Polar metabolites in drug-susceptible Mycobacterium tuberculosis mc2 6206 cells grown in 7H9 medium

Mycobacterium tuberculosis mc2 6206 is an avirulent laboratory derivative of H37Rv that lacks the panCD and leuCD genes. It cannot make pantothenate or leucine and is grown in supplemented Middlebrook 7H9 broth containing both. Mid-log cultures were collected on filters, lysed by bead beating in cold acetonitrile, methanol and water, and analysed by HILIC LC-MS in negative ion mode, with peaks matched against a library of polar standards.

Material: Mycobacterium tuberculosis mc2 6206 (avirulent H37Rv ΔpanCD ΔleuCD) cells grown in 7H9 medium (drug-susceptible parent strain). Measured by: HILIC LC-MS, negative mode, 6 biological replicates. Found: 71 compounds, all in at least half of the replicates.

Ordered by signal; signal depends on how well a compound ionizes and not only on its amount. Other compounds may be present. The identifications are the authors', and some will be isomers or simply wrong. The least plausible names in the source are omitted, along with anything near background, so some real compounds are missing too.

  2-Isopropylmalic acid
  Myristic acid
  Pantothenic acid
  Palmitic acid
  Glutamine
  Trehalose
  Stearic acid
  Leucine
  Pyroglutamic acid
  Phosphate
  Malic acid
  Citric acid
  Glucose
  NAD+
  2-Oxoglutaric acid
  3-Methyl-2-oxovaleric acid
  Nicotinic acid
  AMP
  UDP-glucose
  Coenzyme A
  N-Acetylglutamic acid
  FAD
  ATP
  Valine
  ADP
  Citrulline
  Pyruvic acid
  Glucose 6-phosphate or Fructose 6-phosphate
  cAMP
  Proline
  Succinic acid
  UDP-N-acetylglucosamine
  Acetyl-CoA
  2-Hydroxyglutaric acid
  Alanine
  Phenylalanine
  NADP+
  Adenine
  3-Phosphoglyceric acid
  UDP
  Aspartic acid
  Thymine
  Orotic acid
  UMP
  Tyrosine
  Biotin
  Threonine
  GABA
  NADH
  Serine
  S-Adenosylhomocysteine
  GDP-mannose
  Glycerol 3-phosphate
  dAMP
  2-Methylcitric acid
  Guanosine
  5'-Methylthioadenosine
  Tryptophan
  Xanthine
  Propionic acid
  GMP
  Lysine
  Methionine
  Arginine
  Glyceric acid
  cis-Aconitic acid
  Phosphoenolpyruvic acid
  Phosphoserine
  CMP
  Glucosamine 6-phosphate
  Carbamoylaspartic acid

Pantothenic acid, leucine and glucose are also supplied in the growth medium, so their signals may partly reflect uptake or carry-over from the medium rather than synthesis. Trehalose, glutamine and TCA-cycle acids such as malate, citrate and 2-oxoglutarate are also prominent.